## beta-Homoproline

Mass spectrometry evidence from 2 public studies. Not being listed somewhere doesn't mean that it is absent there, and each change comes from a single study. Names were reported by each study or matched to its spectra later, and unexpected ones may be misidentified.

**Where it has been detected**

  urine (Homo sapiens)  1 study
  feces (Mus musculus)  1 study

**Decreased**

  antibiotic treatment vs untreated [feces of female C57BL/6J mice]: 2.9x (n=8)